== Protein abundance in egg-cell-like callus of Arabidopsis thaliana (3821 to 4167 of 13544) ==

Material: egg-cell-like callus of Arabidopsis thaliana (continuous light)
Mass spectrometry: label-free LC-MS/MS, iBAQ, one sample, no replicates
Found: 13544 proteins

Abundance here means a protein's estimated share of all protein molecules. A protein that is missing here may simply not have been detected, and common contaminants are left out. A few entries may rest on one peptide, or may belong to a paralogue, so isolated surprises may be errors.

3821. TTG1, Protein TRANSPARENT TESTA GLABRA 1 — 31 ppm
3822. At5g48440, FAD-dependent oxidoreductase domain-containing protein 1 — 31 ppm
3823. rpl16, Large ribosomal subunit protein uL16c — 31 ppm
3824. LUG, Transcriptional corepressor LEUNIG — 31 ppm
3825. PUB4, U-box domain-containing protein 4 — 31 ppm
3826. AT1G34770 — 31 ppm
3827. At3g20920, Translocation protein SEC62 — 31 ppm
3828. RDL2, Probable cysteine protease RDL2 — 31 ppm
3829. XRN4, 5'-3' exoribonuclease 4 — 31 ppm
3830. At3g44190, FAD/NAD(P)-binding oxidoreductase family protein — 31 ppm
3831. PP7, Serine/threonine-protein phosphatase 7 — 31 ppm
3832. NIA2, Nitrate reductase [NADH] 2 — 31 ppm
3833. At4g11860, Uncharacterized protein AT4g11860 — 31 ppm
3834. At5g16730, WEB family protein At5g16730, chloroplastic — 31 ppm
3835. DABB1, Stress-response A/B barrel domain-containing protein DABB1 — 31 ppm
3836. At2g23540, GDSL esterase/lipase At2g23540 — 31 ppm
3837. At1g27530, Ubiquitin-fold modifier-conjugating enzyme 1 — 31 ppm
3838. LARP1C, La-related protein 1C — 31 ppm
3839. COAD, Phosphopantetheine adenylyltransferase — 31 ppm
3840. VTE3, 2-methyl-6-phytyl-1,4-hydroquinone methyltransferase, chloroplastic — 31 ppm
3841. At1g57790, F-box/kelch-repeat protein At1g57790 — 31 ppm
3842. SMC2-1, Structural maintenance of chromosomes protein 2-1 — 31 ppm
3843. At1g76760, Thioredoxin Y1, chloroplastic — 31 ppm
3844. At4g10330, (thale cress) hypothetical protein — 31 ppm
3845. TCP8, Transcription factor TCP8 — 31 ppm
3846. MEE23, Monolignol oxidoreductase AtBBE-like 15 — 31 ppm
3847. At1g55450, S-adenosyl-L-methionine-dependent methyltransferases superfamily protein — 31 ppm
3848. CDA1, Cytidine deaminase 1 — 31 ppm
3849. At3g29635, Anthocyanin acyltransferase-like protein — 31 ppm
3850. At4g30330, Small nuclear ribonucleoprotein E — 31 ppm
3851. At1g30700, Berberine bridge enzyme-like 8 — 31 ppm
3852. At3g60810, (thale cress) hypothetical protein — 31 ppm
3853. ARID4, AT-rich interactive domain-containing protein 4 — 31 ppm
3854. At1g35830, VQ motif-containing protein — 31 ppm
3855. PDIL5-4, Protein disulfide-isomerase 5-4 — 31 ppm
3856. S-ACP-DES1, Stearoyl-[acyl-carrier-protein] 9-desaturase 1, chloroplastic — 31 ppm
3857. At3g21360, Clavaminate synthase-like protein At3g21360 — 30 ppm
3858. TGD3, Protein TRIGALACTOSYLDIACYLGLYCEROL 3, chloroplastic — 30 ppm
3859. TET6, Tetraspanin-6 — 30 ppm
3860. PHT1-1, Inorganic phosphate transporter 1-1 — 30 ppm
3861. At3g03330, AT3g03330/T21P5_25 — 30 ppm
3862. UBP26, Ubiquitin carboxyl-terminal hydrolase 26 — 30 ppm
3863. HDA5, Histone deacetylase 5 — 30 ppm
3864. NOC2, Nucleolar complex-associated protein 2 — 30 ppm
3865. GPX5, Probable glutathione peroxidase 5 — 30 ppm
3866. At3g01850, Ribulose-phosphate 3-epimerase — 30 ppm
3867. BHP, Serine/threonine-protein kinase 12 — 30 ppm
3868. RH14, DEAD-box ATP-dependent RNA helicase 14 — 30 ppm
3869. ND2, NADH-ubiquinone oxidoreductase chain 2 — 30 ppm
3870. BSK6, Serine/threonine-protein kinase BSK6 — 30 ppm
3871. At4g38040, AT4G38040 protein — 30 ppm
3872. CM1, Chorismate mutase 1, chloroplastic — 30 ppm
3873. At5g05100, (thale cress) hypothetical protein — 30 ppm
3874. NADK3, NADH kinase — 30 ppm
3875. CYCH1-1, Cyclin-H1-1 — 30 ppm
3876. At1g44820, At1g44820 — 30 ppm
3877. RABD2A, Ras-related protein RABD2a — 30 ppm
3878. AT3G10630, Glycosyltransferase — 30 ppm
3879. GAT1, Thioredoxin M3, chloroplastic — 30 ppm
3880. At2g12550, Uncharacterized protein At2g12550 — 30 ppm
3881. NADP-ME4, NADP-dependent malic enzyme 4, chloroplastic — 30 ppm
3882. TYW1, S-adenosyl-L-methionine-dependent tRNA 4-demethylwyosine synthase — 30 ppm
3883. At1g15230, Uncharacterized protein — 30 ppm
3884. AT3G17750 — 30 ppm
3885. DEK2, DEK domain-containing chromatin-associated protein 2 — 30 ppm
3886. CK1, Probable choline kinase 1 — 30 ppm
3887. MTR4, DExH-box ATP-dependent RNA helicase DExH9 — 30 ppm
3888. At5g24690, Uncharacterized protein At5g24690 — 30 ppm
3889. At4g24730, Manganese-dependent ADP-ribose/CDP-alcohol diphosphatase — 30 ppm
3890. FTA, Protein farnesyltransferase/geranylgeranyltransferase type-1 subunit alpha — 30 ppm
3891. TOPP8, Serine/threonine-protein phosphatase PP1 isozyme 8 — 30 ppm
3892. RNR1, Ribonucleoside-diphosphate reductase large subunit — 30 ppm
3893. HSP23.5, 23.5 kDa heat shock protein, mitochondrial — 30 ppm
3894. PP2A5, Serine/threonine-protein phosphatase PP2A-5 catalytic subunit — 30 ppm
3895. At1g68220, Aerobic coproporphyrinogen-III oxidase (DUF1218) — 30 ppm
3896. SMP2, Pre-mRNA-splicing factor SLU7-B — 30 ppm
3897. At4g04200, Signal peptidase complex subunit 2 — 30 ppm
3898. NUG2, Nuclear/nucleolar GTPase 2 — 30 ppm
3899. At1g53345, DHHA1 domain protein — 30 ppm
3900. CPP1, Protein CHAPERONE-LIKE PROTEIN OF POR1, chloroplastic — 30 ppm
3901. ECT3, YTH domain-containing protein ECT3 — 30 ppm
3902. At1g17330, HD/PDEase domain-containing protein — 30 ppm
3903. CPK4, Calcium-dependent protein kinase 4 — 30 ppm
3904. FKBP65, Peptidyl-prolyl cis-trans isomerase FKBP65 — 30 ppm
3905. VPS32.2, Vacuolar protein sorting-associated protein 32 homolog 2 — 30 ppm
3906. MNS2, Mannosyl-oligosaccharide 1,2-alpha-mannosidase MNS2 — 30 ppm
3907. SCD1, DENN domain and WD repeat-containing protein SCD1 — 30 ppm
3908. AT3G11450 — 30 ppm
3909. SOT12, Cytosolic sulfotransferase 12 — 30 ppm
3910. HAG1, Histone acetyltransferase GCN5 — 30 ppm
3911. ALF4, Aberrant root formation protein 4 — 30 ppm
3912. AT5G11720 — 29 ppm
3913. PLP3B, Thioredoxin domain-containing protein PLP3B — 29 ppm
3914. MORF6, Multiple organellar RNA editing factor 6, mitochondrial — 29 ppm
3915. RNR2A, Ribonucleoside-diphosphate reductase small chain A — 29 ppm
3916. At3g16230, AT3G16230 protein — 29 ppm
3917. MOS14, Transportin MOS14 — 29 ppm
3918. RABA5B, Ras-related protein RABA5b — 29 ppm
3919. CBL3, Calcineurin B-like protein 3 — 29 ppm
3920. GATB, Glutamyl-tRNA(Gln) amidotransferase subunit B, chloroplastic/mitochondrial — 29 ppm
3921. B''ALPHA, Serine/threonine protein phosphatase 2A regulatory subunit B''alpha — 29 ppm
3922. At1g75670, DNA-directed RNA polymerase subunit — 29 ppm
3923. MPK7, Mitogen-activated protein kinase 7 — 29 ppm
3924. TAF5, Transcription initiation factor TFIID subunit 5 — 29 ppm
3925. LDL1, Lysine-specific histone demethylase 1 homolog 1 — 29 ppm
3926. At2g42310, Uncharacterized protein — 29 ppm
3927. NAPRT1, Nicotinate phosphoribosyltransferase 1 — 29 ppm
3928. At1g21770, Acyl-CoA N-acyltransferases (NAT) superfamily protein — 29 ppm
3929. At1g63810, Nucleolar protein — 29 ppm
3930. CaMKMT, Calmodulin-lysine N-methyltransferase — 29 ppm
3931. At2g25310, ER membrane protein complex subunit-like protein (DUF2012) — 29 ppm
3932. SRK2D, Serine/threonine-protein kinase SRK2D — 29 ppm
3933. BRN1, RNA-binding protein BRN1 — 29 ppm
3934. At5g12190, Splicing factor 3B subunit 6-like protein — 29 ppm
3935. LRR1, Leucine-rich repeat protein 1 — 29 ppm
3936. At1g22800, Putative methyltransferase At1g22800, mitochondrial — 29 ppm
3937. CCR4-2, Carbon catabolite repressor protein 4 homolog 2 — 29 ppm
3938. At5g07910, Leucine-rich repeat (LRR) family protein — 29 ppm
3939. RGLG4, E3 ubiquitin-protein ligase RGLG4 — 29 ppm
3940. At1g04970, Putative BPI/LBP family protein At1g04970 — 29 ppm
3941. PP2A3, Serine/threonine-protein phosphatase PP2A-3 catalytic subunit — 29 ppm
3942. RPL13AD, Large ribosomal subunit protein uL13w — 29 ppm
3943. GAUT9, Probable galacturonosyltransferase 9 — 29 ppm
3944. At1g29660, GDSL esterase/lipase At1g29660 — 29 ppm
3945. B'GAMMA, Serine/threonine protein phosphatase 2A 59 kDa regulatory subunit B' gamma isoform — 29 ppm
3946. RABA2A, Ras-related protein RABA2a — 29 ppm
3947. FREE1, Protein FREE1 — 29 ppm
3948. At5g52220, Chromosome transmission fidelity-like protein — 29 ppm
3949. At2g20560, J domain-containing protein — 29 ppm
3950. ESP3, Pre-mRNA-splicing factor ATP-dependent RNA helicase DEAH1 — 29 ppm
3951. CAM1 — 29 ppm
3952. GH3.6, Indole-3-acetic acid-amido synthetase GH3.6 — 29 ppm
3953. LYM3, LysM domain-containing GPI-anchored protein 3 — 29 ppm
3954. RPL10A, Large ribosomal subunit protein uL16z — 29 ppm
3955. PRP40A, Pre-mRNA-processing protein 40A — 29 ppm
3956. At1g47820, (thale cress) hypothetical protein — 29 ppm
3957. VPS45, Vacuolar protein sorting-associated protein 45 homolog — 29 ppm
3958. CSY3, Citrate synthase 3, peroxisomal — 29 ppm
3959. At4g28480, DNAJ heat shock family protein — 29 ppm
3960. ARI5, Probable E3 ubiquitin-protein ligase ARI5 — 29 ppm
3961. At1g72190, D-isomer specific 2-hydroxyacid dehydrogenase family protein — 29 ppm
3962. SFH3, Phosphatidylinositol/phosphatidylcholine transfer protein SFH3 — 29 ppm
3963. MED27, Mediator of RNA polymerase II transcription subunit 27 — 29 ppm
3964. CPK32, Calcium-dependent protein kinase 32 — 29 ppm
3965. SRK2I, Serine/threonine-protein kinase SRK2I — 29 ppm
3966. LTPG11, Non-specific lipid transfer protein GPI-anchored 11 — 29 ppm
3967. ESP1 — 29 ppm
3968. EXO70B1, Exocyst complex component EXO70B1 — 29 ppm
3969. At1g66510, AAR2 protein family — 29 ppm
3970. CDKD-2, Cyclin-dependent kinase D-2 — 29 ppm
3971. CPK21, Calcium-dependent protein kinase 21 — 29 ppm
3972. AIH, Agmatine deiminase — 29 ppm
3973. MSSP2, Monosaccharide-sensing protein 2 — 29 ppm
3974. AHL4, AT-hook motif nuclear-localized protein 4 — 29 ppm
3975. At4g16510, YbaK/aminoacyl-tRNA synthetase-associated domain-containing protein — 29 ppm
3976. AT1G27540 — 29 ppm
3977. ATS1, Glycerol-3-phosphate acyltransferase, chloroplastic — 29 ppm
3978. SAC7, Phosphoinositide phosphatase SAC7 — 29 ppm
3979. At4g39880, Large ribosomal subunit protein uL23m — 29 ppm
3980. CID7, Polyadenylate-binding protein-interacting protein 7 — 29 ppm
3981. SBE2.2, 1,4-alpha-glucan-branching enzyme 2-2, chloroplastic/amyloplastic — 29 ppm
3982. SUVH3, Histone-lysine N-methyltransferase, H3 lysine-9 specific SUVH3 — 29 ppm
3983. DRB1, Double-stranded RNA-binding protein 1 — 29 ppm
3984. BIR2, Inactive LRR receptor-like serine/threonine-protein kinase BIR2 — 29 ppm
3985. At2g41380, (thale cress) hypothetical protein — 29 ppm
3986. ATTI4, Defensin-like protein 196 — 29 ppm
3987. TOL2, TOM1-like protein 2 — 29 ppm
3988. At4g10100, Molybdopterin synthase sulfur carrier subunit — 29 ppm
3989. IPUT1, Inositol phosphorylceramide glucuronosyltransferase 1 — 29 ppm
3990. EP3, Endochitinase EP3 — 29 ppm
3991. TOP1A, DNA topoisomerase 1 alpha — 29 ppm
3992. At3g56030, Pentatricopeptide repeat-containing protein At3g56030, mitochondrial — 29 ppm
3993. At4g22470, Extensin-like protein — 29 ppm
3994. 2ODDC23.1, Homoarginine-6-hydroxylase 2-ODD-C23.1 — 29 ppm
3995. At2g38000, Chaperone protein dnaJ-like protein — 29 ppm
3996. PHIP1, Phragmoplastin interacting protein 1 — 28 ppm
3997. CM2, Chorismate mutase 2 — 28 ppm
3998. At2g04690, Pyridoxamine 5'-phosphate oxidase family protein — 28 ppm
3999. AT4G16100 — 28 ppm
4000. HIPP26, Heavy metal-associated isoprenylated plant protein 26 — 28 ppm
4001. TRS130, Trafficking protein particle complex II-specific subunit 130 homolog — 28 ppm
4002. At5g24460, Uncharacterized protein — 28 ppm
4003. ILP1, Transcriptional repressor ILP1 — 28 ppm
4004. At3g07690, Glycerol-3-phosphate dehydrogenase [NAD(+)] At3g07690, cytosolic — 28 ppm
4005. KAT1, 3-ketoacyl-CoA thiolase 1, peroxisomal — 28 ppm
4006. At1g43860, At1g43860 — 28 ppm
4007. REM19, B3 domain-containing protein REM19 — 28 ppm
4008. PMAT2, Phenolic glucoside malonyltransferase 2 — 28 ppm
4009. PDV2, Plastid division protein PDV2 — 28 ppm
4010. At1g53645, Uncharacterized protein At1g53645 — 28 ppm
4011. NPSN13, Novel plant SNARE 13 — 28 ppm
4012. PIRL5, Plant intracellular Ras-group-related LRR protein 5 — 28 ppm
4013. At5g14260, Uncharacterized protein At5g14260 — 28 ppm
4014. At5g05710, PH domain-containing protein — 28 ppm
4015. At1g19540, NmrA-like domain-containing protein — 28 ppm
4016. At5g65860, Protein arginine N-methyltransferase 2 — 28 ppm
4017. At1g64840, F-box/kelch-repeat protein At1g64840 — 28 ppm
4018. At3g47010, Glycosyl hydrolase family protein — 28 ppm
4019. RBM25, RNA-binding motif protein 25 — 28 ppm
4020. At4g31210, DNA topoisomerase — 28 ppm
4021. At2g21440, Expressed protein — 28 ppm
4022. AGD8, Probable ADP-ribosylation factor GTPase-activating protein AGD8 — 28 ppm
4023. SEC3A, Exocyst complex component SEC3A — 28 ppm
4024. REP, Rab escort protein 1 — 28 ppm
4025. GGAT2, Glutamate--glyoxylate aminotransferase 2 — 28 ppm
4026. MRE11, Double-strand break repair protein MRE11 — 28 ppm
4027. VPS54, Vacuolar protein sorting-associated protein 54, chloroplastic — 28 ppm
4028. At4g21520, Uncharacterized protein — 28 ppm
4029. PLIM2A, LIM domain-containing protein PLIM2a — 28 ppm
4030. DOT2, SART-1 family protein DOT2 — 28 ppm
4031. ACA1, Calcium-transporting ATPase 1 — 28 ppm
4032. NUDT14, Nudix hydrolase 14, chloroplastic — 28 ppm
4033. At4g23730, glucose-6-phosphate 1-epimerase — 28 ppm
4034. At5g65250, Transmembrane protein — 28 ppm
4035. MDN1, Midasin — 28 ppm
4036. ALDH3F1, Aldehyde dehydrogenase family 3 member F1 — 28 ppm
4037. At3g04480, Diphthine--ammonia ligase — 28 ppm
4038. APK1, Adenylyl-sulfate kinase 1, chloroplastic — 28 ppm
4039. At2g30700, GPI-anchored protein — 28 ppm
4040. PHOX4, Protein PHOX4 — 28 ppm
4041. At1g14010, Transmembrane emp24 domain-containing protein p24delta7 — 28 ppm
4042. ATRPC14 — 28 ppm
4043. At5g08270, C5orf35 — 28 ppm
4044. RPS26C, Small ribosomal subunit protein eS26x — 28 ppm
4045. At5g58100, Transmembrane protein — 28 ppm
4046. PWP2, Periodic tryptophan protein 2 — 28 ppm
4047. BSK7, Serine/threonine-protein kinase BSK7 — 28 ppm
4048. MBS2, Protein METHYLENE BLUE SENSITIVITY 2 — 28 ppm
4049. At3g04640, At3g04640 — 28 ppm
4050. At3g28700, Protein arginine methyltransferase NDUFAF7 — 28 ppm
4051. At5g42770, (thale cress) hypothetical protein — 28 ppm
4052. At2g23090, Uncharacterized protein At2g23090 — 28 ppm
4053. MSR1, Protein MANNAN SYNTHESIS-RELATED 1 — 28 ppm
4054. At1g80030, AT1G80030 protein — 28 ppm
4055. ABCI7, Protein ABCI7, chloroplastic — 28 ppm
4056. BIA1, BAHD acyltransferase BIA1 — 28 ppm
4057. At2g36360, AT2G36360 protein — 28 ppm
4058. RER1A, Protein RER1A — 28 ppm
4059. At3g18230, Uncharacterized protein At3g18230 — 28 ppm
4060. STY17, Serine/threonine-protein kinase STY17 — 28 ppm
4061. FPG1, Formamidopyrimidine-DNA glycosylase — 28 ppm
4062. ZOP1, Zinc finger protein ZOP1 — 28 ppm
4063. At5g52410, Oxidoreductase/transition metal ion-binding protein — 28 ppm
4064. At3g55020, Ypt/Rab-GAP domain of gyp1p superfamily protein — 28 ppm
4065. SHL, Chromatin remodeling protein SHL — 28 ppm
4066. At5g59460, Scarecrow-like transcription factor 11 (SCL11) — 28 ppm
4067. APRF1, Protein ANTHESIS POMOTING FACTOR 1 — 28 ppm
4068. At5g14240, Uncharacterized protein At5g14240 — 28 ppm
4069. RPL6, Large ribosomal subunit protein uL6c — 28 ppm
4070. At2g39630, Nucleotide-diphospho-sugar transferases superfamily protein — 28 ppm
4071. At2g21640, Marker for oxidative stress response protein — 27 ppm
4072. SPS4, Sucrose-phosphate synthase 4 — 27 ppm
4073. AT3G49800 — 27 ppm
4074. At1g80530, Major facilitator superfamily protein — 27 ppm
4075. EIF4B3, Eukaryotic translation initiation factor 4B3 — 27 ppm
4076. SAT2, Serine acetyltransferase 2 — 27 ppm
4077. At2g23890, Uncharacterized protein At2g23890 — 27 ppm
4078. At2g15270, PRKR-interacting protein 1 — 27 ppm
4079. At4g34412, At4g34412 — 27 ppm
4080. HEXO1, Beta-hexosaminidase 1 — 27 ppm
4081. DEX1, Protein DEFECTIVE IN EXINE FORMATION 1 — 27 ppm
4082. CPK29, Calcium-dependent protein kinase 29 — 27 ppm
4083. HMGB7, High mobility group B protein 7 — 27 ppm
4084. RPL3B, Large ribosomal subunit protein uL3m — 27 ppm
4085. At5g11580, Regulator of chromosome condensation (RCC1) family protein — 27 ppm
4086. JMJ14, Lysine-specific demethylase JMJ14 — 27 ppm
4087. BCE2, Lipoamide acyltransferase component of branched-chain alpha-keto acid dehydrogenase complex, mitochondrial — 27 ppm
4088. LARP1A, La-related protein 1A — 27 ppm
4089. ASF1A, Probable histone chaperone ASF1A — 27 ppm
4090. TH1, Thiamine biosynthetic bifunctional enzyme TH1, chloroplastic — 27 ppm
4091. VPS51, Vacuolar protein sorting-associated protein 51 homolog — 27 ppm
4092. NUDT2, Nudix hydrolase 2 — 27 ppm
4093. BGLU46, Beta-glucosidase 46 — 27 ppm
4094. AT1G34350 — 27 ppm
4095. AT4G29520 — 27 ppm
4096. THY-2, Bifunctional dihydrofolate reductase-thymidylate synthase 2 — 27 ppm
4097. VPS60-1, Vacuolar protein sorting-associated protein 60.1 — 27 ppm
4098. KIN11, SNF1-related protein kinase catalytic subunit alpha KIN11 — 27 ppm
4099. NRPD4, DNA-directed RNA polymerases IV and V subunit 4 — 27 ppm
4100. DRP2A, Dynamin-2A — 27 ppm
4101. VHA-c''1, V-type proton ATPase subunit c''1 — 27 ppm
4102. MMS21, E3 SUMO-protein ligase MMS21 — 27 ppm
4103. At1g27752, Ubiquitin system component Cue protein — 27 ppm
4104. At1g26300, BSD domain-containing protein — 27 ppm
4105. GNAT9, GCN5-related N-acetyltransferase 9 — 27 ppm
4106. ASIL1, Trihelix transcription factor ASIL1 — 27 ppm
4107. At1g10490, RNA cytidine acetyltransferase 1 — 27 ppm
4108. NADK1, NAD(H) kinase 1 — 27 ppm
4109. ELM1, Mitochondrial fission protein ELM1 — 27 ppm
4110. SVP, MADS-box protein SVP — 27 ppm
4111. At4g37020, Uncharacterized protein — 27 ppm
4112. PMDH2, Malate dehydrogenase 2, peroxisomal — 27 ppm
4113. GGCT2;3, Gamma-glutamylcyclotransferase 2-3 — 27 ppm
4114. At3g51100, Altered inheritance of mitochondria protein — 27 ppm
4115. RH16, DEAD-box ATP-dependent RNA helicase 16 — 27 ppm
4116. HEME2, Uroporphyrinogen decarboxylase 2, chloroplastic — 27 ppm
4117. RBL, Protein RBL — 27 ppm
4118. SIRB, Sirohydrochlorin ferrochelatase, chloroplastic — 27 ppm
4119. MYB73, Transcription factor MYB73 — 27 ppm
4120. GSTU12, Glutathione S-transferase U12 — 27 ppm
4121. PTI11, PTI1-like tyrosine-protein kinase 1 — 27 ppm
4122. CLPP3, ATP-dependent Clp protease proteolytic subunit 3, chloroplastic — 27 ppm
4123. CP29A, 29 kDa ribonucleoprotein, chloroplastic — 27 ppm
4124. UGT84A2, UDP-glycosyltransferase 84A2 — 27 ppm
4125. ARP9, Actin-related protein 9 — 27 ppm
4126. ZFWD2, Zinc finger CCCH domain-containing protein 63 — 27 ppm
4127. At3g01560, Proline-rich receptor-like kinase, putative (DUF1421) — 27 ppm
4128. SKIP16, F-box protein SKIP16 — 27 ppm
4129. At4g39820, Uncharacterized protein At4g39820 — 27 ppm
4130. CLASP, CLIP-associated protein — 27 ppm
4131. PRF3, Profilin-3 — 27 ppm
4132. AHL, 3',5'-bisphosphate nucleotidase AHL — 27 ppm
4133. BET12, Bet1-like SNARE 1-2 — 27 ppm
4134. NFYC1, Nuclear transcription factor Y subunit C-1 — 27 ppm
4135. PEX11D, Peroxisomal membrane protein 11D — 27 ppm
4136. CID11, Polyadenylate-binding protein-interacting protein 11 — 27 ppm
4137. CUV, Pre-mRNA-splicing factor ATP-dependent RNA helicase DEAH7 — 27 ppm
4138. HPAT1, Hydroxyproline O-arabinosyltransferase 1 — 27 ppm
4139. At5g11500, NFACT RNA-binding domain-containing protein — 27 ppm
4140. At1g18850, Uncharacterized protein — 27 ppm
4141. AT3G51610 — 27 ppm
4142. At5g22100, Probable RNA 3'-terminal phosphate cyclase-like protein — 27 ppm
4143. AT5G03880 — 27 ppm
4144. WRKY23, WRKY transcription factor 23 — 27 ppm
4145. SDR3a, Short-chain dehydrogenase reductase 3a — 27 ppm
4146. At2g32170, Uncharacterized protein At2g32170 — 27 ppm
4147. At3g47610, (thale cress) hypothetical protein — 27 ppm
4148. ISCA, Iron-sulfur assembly protein IscA, chloroplastic — 27 ppm
4149. At2g43720, FAM136A-like protein (DUF842) — 27 ppm
4150. FTSHI5, Probable inactive ATP-dependent zinc metalloprotease FTSHI 5, chloroplastic — 27 ppm
4151. At1g13730, At1g13730 — 27 ppm
4152. NLE1, Notchless protein homolog — 27 ppm
4153. PH1, Pleckstrin homology domain-containing protein 1 — 27 ppm
4154. EDA7 — 27 ppm
4155. EXPA6, Expansin-A6 — 27 ppm
4156. POLA, DNA polymerase alpha catalytic subunit — 27 ppm
4157. At1g26160, 5'-deoxynucleotidase — 27 ppm
4158. PPAN, Peter Pan-like protein — 27 ppm
4159. ABC1, Protein ABC transporter 1, mitochondrial — 27 ppm
4160. At3g59630, 2-(3-amino-3-carboxypropyl)histidine synthase subunit 2 — 27 ppm
4161. At3g54980, Pentatricopeptide repeat-containing protein At3g54980, mitochondrial — 26 ppm
4162. At3g52050, Uncharacterized protein At3g52050 — 26 ppm
4163. rpoA, DNA-directed RNA polymerase subunit alpha — 26 ppm
4164. GGT1, Glutathione hydrolase 1 — 26 ppm
4165. CSY2, Citrate synthase 2, peroxisomal — 26 ppm
4166. FAD7, sn-2 acyl-lipid omega-3 desaturase (ferredoxin), chloroplastic — 26 ppm
4167. NOC4, Protein NUCLEOLAR COMPLEX ASSOCIATED 4 — 26 ppm